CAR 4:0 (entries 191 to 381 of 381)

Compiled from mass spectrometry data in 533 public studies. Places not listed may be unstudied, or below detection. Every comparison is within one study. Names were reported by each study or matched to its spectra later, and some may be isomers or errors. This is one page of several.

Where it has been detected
- PANC-1 cells (Homo sapiens): 1 study
- SW1990 cells (Homo sapiens): 1 study
- pancreas (Homo sapiens): 1 study
- Panc 10.05 cells (Homo sapiens): 1 study
- ISE6 cells (Ixodes scapularis): 1 study
- ISE6 cells (Ixodes scapularis with Anaplasma phagocytophilum): 1 study
- ISE6 cells (Ixodes scapularis with Borrelia burgdorferi): 1 study
- ISE6 cells (Ixodes scapularis with Rickettsia buchneri): 1 study
- hemolymph plasma (Litopenaeus vannamei with Vibrio parahaemolyticus): 1 study
- anterior insular cortex (Macaca fascicularis): 1 study
- parietal cortex (Macaca fascicularis): 1 study
- primary visual cortex (Macaca fascicularis): 1 study
- colon (Macaca fascicularis): 1 study
- hemolymph (Macrobrachium rosenbergii): 1 study
- hepatopancreas (Macrobrachium rosenbergii): 1 study
- intestinal contents (Micropterus salmoides): 1 study
- bone marrow-derived dendritic cells (Mus musculus): 1 study
- feces (Mus musculus with Romboutsia ilealis): 1 study
- enthesis interstitial fluid (Mus musculus): 1 study
- lung (Mus musculus with Aspergillus fumigatus): 1 study
- brown adipocytes (Mus musculus): 1 study
- sperm (Mus musculus): 1 study
- blood (Mus musculus): 1 study
- dorsal skin (Mus musculus): 1 study
- C2C12 cells (Mus musculus): 1 study
- oral squamous cell carcinoma (Mus musculus): 1 study
- femur (Mus musculus): 1 study
- MPC-5 cells (Mus musculus): 1 study
- group 2 innate lymphoid cells (Mus musculus): 1 study
- BV-2 cells (Mus musculus): 1 study
- skin wound (Mus musculus): 1 study
- spleen B cells (Mus musculus): 1 study
- 4T1 tumor (Mus musculus): 1 study
- tear fluid (Mus musculus): 1 study
- MSIE cells (Mus musculus): 1 study
- feces (Mus musculus with Saccharomyces boulardii): 1 study
- intestine (Mus musculus): 1 study
- liver tumor (Mus musculus): 1 study
- CD4+ T cells (Mus musculus): 1 study
- colorectal tumor (Mus musculus): 1 study
- subcutaneous adipose tissue (Mus musculus): 1 study
- colonic contents (Mus musculus): 1 study
- gut contents (Mus musculus): 1 study
- intestinal contents (Mus musculus with Escherichia coli): 1 study
- stomach (Mus musculus): 1 study
- heart ventricle (Mus musculus): 1 study
- lens (Mus musculus): 1 study
- lens fiber cells (Mus musculus): 1 study
- epididymal white adipose tissue (Mus musculus): 1 study
- visceral white adipose tissue (Mus musculus): 1 study
- CD8-positive T cells (Mus musculus): 1 study
- prostate (Mus musculus): 1 study
- placenta (Mus musculus): 1 study
- fetal serum (Mus musculus): 1 study
- entorhinal cortex (Mus musculus): 1 study
- primary visual cortex (Mus musculus): 1 study
- bone marrow-derived macrophages (Mus musculus): 1 study
- RAW264.7 cells (Mus musculus): 1 study
- macrophages (Mus musculus): 1 study
- striatum (Mus musculus): 1 study
- articular cartilage (Mus musculus): 1 study
- testis (Mus musculus): 1 study
- post-larva (Mytilus edulis): 1 study
- blood serum (Oreochromis niloticus): 1 study
- colonic contents (Ovis aries): 1 study
- feces (Ovis aries): 1 study
- rumen contents (Ovis aries): 1 study
- milk (Ovis aries): 1 study
- cultured cells (Phaeodactylum tricornutum): 1 study
- brain (Rattus norvegicus): 1 study
- colon (Rattus norvegicus): 1 study
- lung (Rattus norvegicus): 1 study
- kidney (Rattus norvegicus): 1 study
- urine (Rattus norvegicus): 1 study
- left ventricle (Rattus norvegicus): 1 study
- hippocampus (Rattus norvegicus): 1 study
- feces (Rhinolophus ferrumequinum): 1 study
- intestine (Seriola dumerili): 1 study
- midgut (Sesamia inferens): 1 study
- liver (Silurus meridionalis): 1 study
- intestinal contents (Siniperca chuatsi): 1 study
- cultured cells (Skeletonema marinoi): 1 study
- oocytes (Sus scrofa): 1 study
- cervix (Sus scrofa): 1 study
- endometrium (Sus scrofa): 1 study
- colon contents (Sus scrofa): 1 study
- jejunum (Sus scrofa): 1 study
- placenta (Sus scrofa): 1 study
- longissimus dorsi muscle (Sus scrofa): 1 study
- liver (Sus scrofa): 1 study
- ileum (Sus scrofa): 1 study
- Sertoli cells (Sus scrofa): 1 study
- jejunal contents (Sus scrofa): 1 study
- IPEC-J2 cells (Sus scrofa): 1 study
- IPEC-J2 cells (Sus scrofa with Porcine epidemic diarrhea virus): 1 study
- IPEC-J2 cells (Sus scrofa with Rotavirus A): 1 study
- IPEC-J2 cells (Sus scrofa with Rotavirus A with Porcine epidemic diarrhea virus): 1 study
- larva (Tenebrio molitor): 1 study
- larva (Thitarodes xiaojinensis with Ophiocordyceps sinensis): 1 study
- cultured cells (Trichosporon asahii): 1 study
- bloodstream form (Trypanosoma brucei): 1 study
- semen (Tursiops truncatus): 1 study
- seminal plasma (Tursiops truncatus): 1 study
- supragingival dental plaque (microbial community with Homo sapiens): 1 study

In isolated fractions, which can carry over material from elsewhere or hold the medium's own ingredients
- cultured cells, culture medium (Acinetobacter lwoffii): 1 study
- duodenum, mucus (Camelus bactrianus): 1 study
- jejunum, mucus (Camelus bactrianus): 1 study
- ileum, mucus (Camelus bactrianus): 1 study
- cultured cells, culture medium (Coscinodiscus radiatus): 1 study
- cultured cells, culture medium (Coscinodiscus radiatus with Marinobacter sp. CS1): 1 study
- cultured cells, culture medium (Coscinodiscus radiatus with Mameliella sp. CS4): 1 study
- PANC-1 cells, culture medium (Homo sapiens): 1 study
- Ect1/E6E7 cells, culture medium (Homo sapiens): 1 study
- Ect1/E6E7 cells, culture medium (Homo sapiens with Acinetobacter lwoffii): 1 study
- urine, extracellular vesicles (Homo sapiens): 1 study
- HepG2 cells, culture medium (Homo sapiens): 1 study
- HCE-T cells, culture medium (Homo sapiens): 1 study
- red blood cells, erythrocytes (Homo sapiens): 1 study
- HepaRG cells, culture medium (Homo sapiens): 1 study

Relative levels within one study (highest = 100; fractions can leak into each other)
- Camelus bactrianus: duodenum mucus 100, jejunum mucus 5, ileum mucus 4

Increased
- Newcastle disease virus infection (MOI 3, 24 h) vs mock [human A549 lung carcinoma cells]: 2× (n=5)
- spontaneously hypertensive rats vs Wistar-Kyoto rats [blood plasma of 40-week-old rats]: 1.9× (n=6)
- acute COVID-19 (at hospital admission) vs healthy controls [EDTA blood plasma of adults]: 1.8× (n=28)
- anemia of chronic renal failure vs healthy controls [blood serum of adults]: 5.8× (n=20)
- diabetic kidney disease vs controls [fasting blood serum from adults]: 7.1× (n=8)
- chronic kidney disease vs healthy [human serum]: 2.3× (n=9)
- end-stage renal disease vs healthy [blood serum of adults]: 9.6× (n=68)
- LPS (6 h) vs none, both IFN-γ-primed [bone marrow-derived macrophages from male C57BL/6 mice, differentiated with L929-conditioned medium]: 1.8× (n=4)
- IFN-γ priming vs none, both LPS-stimulated [bone marrow-derived macrophages from male C57BL/6 mice, differentiated with L929-conditioned medium]: 1.6× (n=4)
- LPS (6 h) vs unstimulated [bone marrow-derived macrophages from male C57BL/6 mice, differentiated with L929-conditioned medium]: 2.1× (n=4)
- Coxsackievirus A6 infection (3 dpi) vs uninfected [brain of ICR mice]: 7.6× (n=6)
- Coxsackievirus A6 infection (5 dpi) vs uninfected [brain of ICR mice]: 4.8× (n=6)
- middle cerebral artery occlusion stroke vs sham surgery [brain of rats]: 11× (n=6)
- stroke ipsilateral vs sham, 8 weeks [brain tissue (cortex, hippocampus and thalamus) of male C57BL/6J mice]: 1.8× (n=6)
- tumour vs adjacent normal tissue, patients over 65 [breast tissue from women with hormone receptor-positive invasive breast cancer]: 5.8× (n=9)
- 60 PSU vs 35 PSU salinity (24 h) [cells of Phaeodactylum tricornutum CCMP 2561 cultures]: 2.3× (n=4)
- 60 PSU vs 35 PSU salinity (96 h) [cells of Phaeodactylum tricornutum CCMP 2561 cultures]: 1.9× (n=5)
- 50 PSU vs 35 PSU salinity (24 h) [cells of Skeletonema marinoi RCC 75 cultures]: 2.7× (n=5)
- old vs young cells, both in control medium for 3 days [cells of the diatom Coscinodiscus radiatus RCC 7277 (intracellular metabolites)]: 34× (n=5)
- old vs young cells, both in control medium for 3 days [culture medium of the diatom Coscinodiscus radiatus RCC 7277 (extracellular metabolites)]: 11× (n=5)
- fluconazole-resistant vs fluconazole-sensitive strain, both untreated [Trichosporon asahii yeast cells cultured in YPD medium]: 2.4× (n=6)
- co-culture with ECT1/E6E7 cells vs A. lwoffii alone (30 h) [culture medium of human ECT1/E6E7 cervical epithelial cells co-cultured with Acinetobacter lwoffii vs culture medium of Acinetobacter lwoffii]: 11× (n=4)
- DSS-induced colitis vs untreated control [feces of adult C57BL/6J mice]: 6.9× (n=8)
- high-fat diet vs control diet [feces of mice]: 4.2× (n=3)
- inflammatory bowel disease vs healthy controls [human feces]: 5.5× (n=43)
- ECI2 overexpression vs negative control vector [human HCT116 colorectal cancer cells]: 1.9× (n=3)
- 4-week swimming exercise vs sedentary [heart tissue of mice]: 5.9× (n=5)
- Vibrio parahaemolyticus challenge vs saline, both with control dsRNA [hemolymph plasma of Pacific white shrimp (Litopenaeus vannamei)]: 2.3× (n=6)
- 10 µM tebufenpyrad (24 h) vs DMSO control [culture medium of human HepaRG cells]: 70× (n=3)
- mevastatin (2 h) vs DMSO vehicle [human Hep-G2 hepatoblastoma cells]: 3× (n=4)
- ccRCC tumour vs adjacent normal kidney [surgically resected human kidney tissue from clear cell renal cell carcinoma patients]: 3.5× (n=11)
- high-fat high-sucrose diet vs low-fat low-sucrose diet [liver of C57BL/6 mice]: 1.5× (n=8)
- cigarette smoke vs filtered air, 6 months [lung of female ApoE-/- mice]: 1.5× (n=9)
- angiotensin II vs untreated [mouse MPC-5 podocyte cells]: 2.6× (n=3)
- Pgk1 knockout vs control [mouse MPC-5 podocyte cells]: 4.9× (n=3)
- PDAC tumor vs non-tumor pancreatic tissue [pancreatic tissue from patients with pancreatic ductal adenocarcinoma]: 1.6× (n=33)
- antibody staining plus FACS sorting vs direct pelleting [thioglycollate-elicited peritoneal macrophages from C57BL/6 mice]: quantified only in Stained and sorted (n=5)
- embryonic day 27 vs embryonic day 21 [skin of female Yulin black duck embryos]: 2.3× (n=6)

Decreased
- 18-month-old vs 2-month-old [knee articular cartilage of wild-type male mice]: 4.5× (n=6)
- transplant recipients without GvHD (day 90) vs healthy sibling donors [EDTA blood plasma of adults]: 1.9× (n=31)
- high-fat diet vs normal diet, both with LPS [blood serum of LPS-treated mice]: 1.8× (n=6)
- podophyllotoxin (20 mg/kg/day) vs control [serum of Sprague-Dawley rats]: 1.6× (n=7)
- oxymatrine 160 mg/kg (8 weeks) vs untreated, both on high-fat diet [serum of Sprague-Dawley rats]: 2.9× (n=6)
- calorie restriction (fasted overnight) vs ad libitum feeding (not fasted) [blood serum of 87-week-old female C57BL/6J mice]: 1.8× (n=8)
- calorie restriction in two meals (fasted overnight) vs ad libitum feeding (not fasted) [blood serum of 87-week-old female C57BL/6J mice]: 1.5× (n=8)
- postnatal day 56 vs postnatal day 21, vehicle-treated [mid-brain segment including basal ganglia of C57BL/6 mice]: 1.7× (n=6)
- Marinobacter sp. CS1 filtrate vs control medium, young cells [cells of the diatom Coscinodiscus radiatus RCC 7277 (intracellular metabolites)]: 1.6× (n=5)
- Marinobacter sp. CS1 filtrate vs control medium, old cells [cells of the diatom Coscinodiscus radiatus RCC 7277 (intracellular metabolites)]: 8.7× (n=5)
- Mameliella sp. CS4 filtrate vs control medium, old cells [cells of the diatom Coscinodiscus radiatus RCC 7277 (intracellular metabolites)]: 6.8× (n=5)
- control purified diet vs chow [feces of mice]: 7.7× (n=5)
- cefoperazone in drinking water vs clean water [feces of mice]: 4.6× (n=5)
- wild vs captive red deer [feces of Gansu red deer (Cervus elaphus kansuensis)]: 6.1× (n=6)
- 3-bromopyruvate (2 h) vs water vehicle [human Hep-G2 hepatoblastoma cells]: 14× (n=4)
- phenanthrene-9,10-dione (2 h) vs DMSO vehicle [human Hep-G2 hepatoblastoma cells]: 9.4× (n=4)
- FCCP (2 h) vs DMSO vehicle [human Hep-G2 hepatoblastoma cells]: 2.6× (n=4)
- menadione (2 h) vs DMSO vehicle [human Hep-G2 hepatoblastoma cells]: 2.9× (n=4)
- antimycin A (2 h) vs DMSO vehicle [human Hep-G2 hepatoblastoma cells]: 4.6× (n=4)
- Buyang Huanwu decoction vs untreated, both after middle cerebral artery occlusion [hippocampus of male Sprague-Dawley rats]: 1.8× (n=8)
- podophyllotoxin (20 mg/kg/day) vs control [kidney of Sprague-Dawley rats]: 1.7× (n=7)
- mild to moderate hepatic steatosis vs healthy liver [liver of 90-week-old Rhode Island Red hens]: 7.8× (n=7)
- severe hepatic steatosis vs healthy liver [liver of 90-week-old Rhode Island Red hens]: 4.5× (n=7)
- smoking cessation after 3 months vs continued cigarette smoke, 6 months [lung of female ApoE-/- mice]: 1.6× (n=9)
- IACS-010759 vs untreated, IACS-responsive PDX [xenografts in Swiss nude mice of an IACS-010759-responsive patient-derived ER+ breast cancer bone metastasis model]: 2× (n=5)
- BCR knockout vs wild type, untreated [human Ramos Burkitt lymphoma cells]: 2.1× (n=4)
- oligomycin (1 µM overnight) vs untreated, wild type [human Ramos Burkitt lymphoma cells]: 2× (n=4)
- oligomycin (1 µM overnight) vs untreated, BCR knockout [human Ramos Burkitt lymphoma cells]: 3.9× (n=4)
- BCR knockout vs wild type, both with oligomycin (1 µM overnight) [human Ramos Burkitt lymphoma cells]: 4.6× (n=4)
- Lactobacillus crispatus transwell co-culture (48 h) vs no bacteria [human SiHa cervical cancer cells]: 2.6× (n=8)
- high-fat diet vs standard diet, NQO1 transgenic [visceral white adipose tissue of adult male C57BL/6J mice]: 2.3× (n=5)

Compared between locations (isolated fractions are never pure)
- ileal vs duodenal Peyer's patches [Camelus bactrianus mucus]: 18× lower (n=6)
- jejunal vs duodenal Peyer's patches [Camelus bactrianus mucus]: 17× lower (n=6)